Small molecules in fasted blood serum of Lulai pigs (Laiwu × Yorkshire), negative-ion HILIC LC-MS

Blood serum was taken from the jugular vein of adult Lulai pigs after an overnight 14-hour fast and profiled by untargeted hydrophilic-interaction LC-MS in negative ion mode. The Lulai breed is a cross of the fatty Chinese Laiwu pig with the lean Yorkshire, and is leaner than the Laiwu. The animals were kept for about two years under the same diet and housing as purebred Laiwu pigs, as part of a study of fat deposition and metabolic health.

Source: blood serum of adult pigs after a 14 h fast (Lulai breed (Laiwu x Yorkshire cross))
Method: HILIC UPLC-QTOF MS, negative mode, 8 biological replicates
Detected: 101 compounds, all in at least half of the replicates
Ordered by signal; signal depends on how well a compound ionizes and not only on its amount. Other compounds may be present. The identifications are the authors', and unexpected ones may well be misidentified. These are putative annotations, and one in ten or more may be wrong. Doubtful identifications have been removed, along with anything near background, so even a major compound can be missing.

LPC 16:0
Leucine
Lactic acid
Deoxycholic acid
Phenylalanine
Glucose
Glutamic acid
Creatine
Tyrosine
Taurine
Proline
Carnitine
Pyroglutamic acid
CAR 2:0
LPC 18:1
Creatinine
Malic acid
Hypoxanthine
Phenylacetylglycine
LPC 18:2
Hippuric acid
Alanine
Valine
Choline
Threonine
Nicotinamide
Gluconic acid
Ketoleucine
Ascorbic acid
LPI 18
Glycine
N-Acetylornithine
Glutamine
Tryptophan
Urea
Pantothenic acid
Vaccenic acid
Threonic acid
Histidine
Indoxyl sulfate
LPE 16:0
cis-Aconitic acid
4-Hydroxyproline
Linoleic acid
Glycerophosphocholine
Glycocholic acid
Lysine
Methionine
Ornithine
Arabitol
Citrulline
LPE 18:1
Hyocholic acid
Allantoin
Pseudouridine
N-Acetylaspartic acid
CAR 3:0
Dimethylarginine
N-Acetylglutamic acid
Aspartic acid
4-Pyridoxic acid
Isovalerylglycine
Carnosine
Methionine sulfoxide
LPE 18:2
3-Hydroxy-3-methylglutaric acid
Adenine
Citric acid
1-Methyladenosine
Arachidic acid
Glucuronic acid
AMP
1-Methylnicotinamide
2-Hydroxyisocaproic acid
Cholesterol
gamma-Glu-Leu
Nervonic acid
2-Aminoadipic acid
Betaine
N-Acetylneuraminic acid
Glutathione
Arachidonic acid
4-Acetamidobutanoic acid
Anthranilic acid
Taurohyocholic acid
Deoxycarnitine
4-Hydroxyphenyllactic acid
Acetylglycine
Cytidine
Ala-Ile
Cholic acid
CAR 16:0
Guanine
5'-Methylthioadenosine
Inosine
Behenic acid
Chenodeoxycholic acid
Glutaric acid
Ala-Ala
3-Hydroxybutyric acid
Sphingosine

The strongest signals come from lysophosphatidylcholines, leucine and the aromatic amino acids, lactate, glucose, creatine and taurine. Primary, secondary and conjugated bile acids are detected, including deoxycholic, glycocholic and the pig-typical hyocholic acid. Ion intensities depend on how readily each compound ionizes, so the ordering is only a rough guide to relative amounts.